Medicagenic acid glucuronide

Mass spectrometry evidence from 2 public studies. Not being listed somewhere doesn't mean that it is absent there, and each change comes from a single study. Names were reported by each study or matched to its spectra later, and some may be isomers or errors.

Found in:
  root (Medicago sativa) | 1 study
  leaf (Medicago sativa) | 1 study

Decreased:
  October (5 °C soil, cold acclimation) vs September (20 °C soil), cv. Blue Moon — roots of field-grown Medicago sativa (alfalfa) on saline-alkali soil — 2.1x (n=4)
  October (5 °C soil, cold acclimation) vs September (20 °C soil), cv. Zhaodong — roots of field-grown Medicago sativa (alfalfa) on saline-alkali soil — 2.2x (n=4)